## Val-Asp

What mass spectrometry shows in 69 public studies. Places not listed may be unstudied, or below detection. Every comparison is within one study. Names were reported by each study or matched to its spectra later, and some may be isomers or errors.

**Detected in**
feces (Homo sapiens): 10 studies
feces (Mus musculus): 7 studies
cecal contents (Mus musculus): 3 studies
saliva (Homo sapiens): 2 studies
intestinal contents (Larimichthys crocea): 2 studies
liver (Mus musculus): 2 studies
longissimus dorsi muscle (Ovis aries): 2 studies
intestinal contents (Acrossocheilus fasciatus): 1 study
cultured cells (Alexandrium pacificum): 1 study
whole body (Anopheles coluzzii with Plasmodium falciparum): 1 study
whole plant (Arabidopsis thaliana): 1 study
fruiting body (Auricularia heimuer): 1 study
rumen fluid (Bos taurus): 1 study
seed (Chenopodium album): 1 study
seed (Chenopodium formosanum): 1 study
seed (Chenopodium quinoa): 1 study
intestinal contents (Cyprinus carpio): 1 study
head (Drosophila melanogaster): 1 study
cecal contents (Gallus gallus): 1 study
cultured cells (Hannaella zeae): 1 study
vagina (Homo sapiens): 1 study
blood plasma (Homo sapiens): 1 study
diabetic foot ulcer (Homo sapiens with Staphylococcus aureus): 1 study
A549 cells (Homo sapiens): 1 study
A549 cells (Homo sapiens with Alphainfluenzavirus influenzae): 1 study
biliary organoids (Homo sapiens): 1 study
colorectum (Homo sapiens): 1 study
hepatopancreas (Macrobrachium rosenbergii): 1 study
cecal contents (Mus musculus with Clostridioides difficile): 1 study
heart (Mus musculus): 1 study
colon contents (Mus musculus): 1 study
feces (Mus musculus with Rhizopus microsporus): 1 study
hepatocellular carcinoma (Mus musculus): 1 study
4T1 tumor (Mus musculus): 1 study
intestine (Mus musculus): 1 study
colon (Mus musculus): 1 study
gut contents (Mus musculus): 1 study
intestinal contents (Mus musculus): 1 study
intestinal contents (Mus musculus with Escherichia coli): 1 study
bone marrow-derived macrophages (Mus musculus): 1 study
cultured cells (Nostoc sp.): 1 study
longissimus dorsi muscle (Oryctolagus cuniculus): 1 study
gill (Penaeus vannamei): 1 study
cultured cells (Pseudomonas umsongensis): 1 study
blood plasma (Rattus norvegicus): 1 study
feces (Rattus norvegicus): 1 study
colon (Rattus norvegicus): 1 study
cultured cells (Salmonella enterica): 1 study
oocytes (Sus scrofa): 1 study
anther (Triticum aestivum with Fusarium graminearum): 1 study

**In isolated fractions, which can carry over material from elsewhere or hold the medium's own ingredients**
cultured cells, culture medium (Akkermansia muciniphila): 1 study
cell suspension culture, soluble fraction (Arabidopsis thaliana): 1 study
cultured cells, culture medium (Saccharomyces cerevisiae): 1 study
cultured cells, culture medium (Saccharomyces cerevisiae with Weissella confusa): 1 study
cultured cells, culture medium (Streptomyces sp. HU2014): 1 study
cultured cells, culture medium (Weissella confusa): 1 study

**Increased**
Fusarium graminearum co-culture 24 h vs 0 h — anthers of Triticum aestivum plants at flowering — 3.4x (n=3)

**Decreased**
intestinal Muc2 knockout vs wild type, both with cerulein-induced acute pancreatitis — cecal contents of mice — 2.1x (n=5)
sarafloxacin-resistant vs susceptible strain evolved from the same parent — Salmonella enterica serovar Typhimurium CICC21484 cells grown in LB to exponential phase — 2x (n=6)